Title: Metabolites detected by GC-MS (split injection) in germinating Aspergillus nidulans conidiospores

Asexual spores (conidiospores) of the model mould Aspergillus nidulans were collected from five-day plate cultures. They were suspended in liquid complete medium at 37 °C and sampled hourly over the first six hours of germination and again at 24 hours, when most had germinated. Washed cell pellets were extracted and the small molecules were derivatized for gas chromatography–mass spectrometry. Split injection sends only part of each sample to the column, so it favours the more abundant compounds.

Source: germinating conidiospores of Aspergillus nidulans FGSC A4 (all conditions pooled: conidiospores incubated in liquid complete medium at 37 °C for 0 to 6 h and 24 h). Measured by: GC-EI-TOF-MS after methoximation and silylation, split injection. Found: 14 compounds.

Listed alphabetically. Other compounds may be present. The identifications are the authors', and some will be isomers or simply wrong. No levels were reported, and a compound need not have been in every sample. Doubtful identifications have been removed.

Alanine; Arabitol; Erythritol; Fructose; Glucose; Glyceric acid; Glycerol; Lactic acid; Mannose; Palmitic acid; Pantothenic acid; Phosphate; Stearic acid; Trehalose.

Half of the compounds are sugars and polyols (trehalose, glucose, fructose, mannose, glycerol, erythritol, arabitol); the rest are alanine, phosphate, a few organic acids and the common saturated fatty acids. Trehalose is the storage disaccharide of dormant fungal spores, and glycerol and the other polyols act as compatible solutes in fungi. The list covers all time points together, so it does not show when during germination each compound is present.